# Lipids detected in mouse heart tissue by negative-mode reversed-phase LC-MS/MS

Hearts were taken from C57BL/6N mice carrying a cardiomyocyte-specific transgene for SREBP1a, a transcription factor best known for driving fatty acid and lipid synthesis, and from their wild-type littermates at 4 and 10 weeks of age. Lipids were extracted with methyl tert-butyl ether and methanol and analysed by reversed-phase liquid chromatography with tandem mass spectrometry in negative ion mode. Identifications come from spectral matching against a lipid library. The page lists the lipid names reported across all hearts together.

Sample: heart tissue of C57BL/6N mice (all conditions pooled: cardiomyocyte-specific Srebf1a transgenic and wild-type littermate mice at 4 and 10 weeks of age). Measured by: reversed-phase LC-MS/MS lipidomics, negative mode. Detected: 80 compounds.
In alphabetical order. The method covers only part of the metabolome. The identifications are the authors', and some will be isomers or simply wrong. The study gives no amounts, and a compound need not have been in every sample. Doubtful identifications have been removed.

- Arachidic acid
- Cer 18:1;O2/16:0
- Cer 18:1;O2/18:0
- Cer 18:1;O2/20:0
- Cer 18:1;O2/22:0
- Cer 18:1;O2/24:0
- Cer 18:1;O2/24:1
- CL 16:0_16:0_18:1_18:1
- CL 16:0_18:1_18:2_18:2
- CL 16:1_18:2_18:2_18:2
- CL 18:1_18:1_18:1_18:2
- CL 18:2_18:2_18:2_18:2
- CL 18:2_18:2_18:2_18:3
- FA 18:1
- FA 20:1
- FA 20:2
- FA 20:3
- FA 20:4
- FA 22:4
- FA 22:5
- Heptadecanoic acid
- LPC 16:1
- LPC 18:2
- LPC 22:6
- LPE 16:0
- LPE 18:2
- LPE 20:4
- LPI 18:0
- LPI 20:4
- PC 16:0_20:3
- PC 16:0_20:4
- PC 16:0_22:6
- PC 18:0_18:2
- PC 18:0_20:3
- PC 18:0_20:4
- PC 18:0_22:4
- PC 18:0_22:5
- PC 18:1_18:1
- PC 18:1_22:6
- PC 18:2_18:2
- PC 18:2_20:4
- PC 18:2_22:6
- PC O-16:0/18:2
- PC O-16:0/22:6
- PC O-18:0_18:2
- PC O-18:0_20:4
- PC O-18:1_18:2
- PC P-16:0/20:4
- PE 16:0_18:2
- PE 16:0_22:4
- PE 16:0_22:6
- PE 18:0_18:1
- PE 18:0_18:2
- PE 18:0_20:3
- PE 18:0_22:4
- PE 18:0_22:5
- PE 18:1_20:4
- PE 18:1_22:6
- PE O-16:0_22:5
- PE O-16:0_22:6
- PE O-18:0_18:2
- PE O-18:0_22:4
- PE O-18:0_22:5
- PE P-18:0/22:5
- PG 16:0_18:2
- PG 18:0_18:2
- PG 18:2_18:2
- PI 16:0_18:1
- PI 16:0_18:2
- PI 16:0_20:3
- PI 18:0_18:1
- PI 18:0_18:2
- PI 18:0_20:3
- PI 18:0_20:4
- PI 18:0_22:4
- PI 18:0_22:6
- PI 18:1_20:4
- PS 18:0_18:1
- PS 18:0_22:6
- Stearic acid

Cardiolipins rich in linoleic acid (18:2) are prominent, including tetralinoleoyl cardiolipin. This inner mitochondrial membrane lipid is typical of heart muscle, which is packed with mitochondria. Many phosphatidylcholines and phosphatidylethanolamines carry docosahexaenoic (22:6) or arachidonic (20:4) chains, and ether-linked and plasmalogen forms appear alongside the diacyl species.